# Metabolites in human iPSC-derived cardiomyocytes lacking connexin 43 (GJA1) compared with wild-type cells

Connexin 43, encoded by GJA1, is the main gap junction protein of working ventricular myocardium, and reduced levels are linked to ventricular arrhythmias. Human induced pluripotent stem cells were edited with CRISPR to knock out GJA1, and two independent knockout clones and the unedited parental line were differentiated into cardiomyocytes. On day 30 of differentiation the cells were harvested and profiled by targeted LC-MS/MS in positive ion mode.

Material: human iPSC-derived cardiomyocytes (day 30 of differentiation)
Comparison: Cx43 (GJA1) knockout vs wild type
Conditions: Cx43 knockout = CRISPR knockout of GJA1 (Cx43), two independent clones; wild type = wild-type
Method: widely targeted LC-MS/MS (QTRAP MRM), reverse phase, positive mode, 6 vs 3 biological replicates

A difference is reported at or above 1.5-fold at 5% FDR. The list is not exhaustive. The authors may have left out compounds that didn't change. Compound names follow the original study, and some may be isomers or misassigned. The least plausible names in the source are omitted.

Of 8 compounds tested, none was higher and 3 lower in “Cx43 knockout” than in “wild type”.

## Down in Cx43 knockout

| name | factor |
| --- | --- |
| Phosphocholine | 2.4× |
| Proline | 2.2× |
| Carnitine | 2× |

Proline, phosphocholine and carnitine are all lower in the knockout cells. The proline decrease fits the proposal that loss of connexin 43 lowers the amino acid transporter SNAT2 and so reduces proline uptake. The knockouts are two separately derived clones compared against one parental line, and the cells were briefly exposed to serum-containing medium during harvest.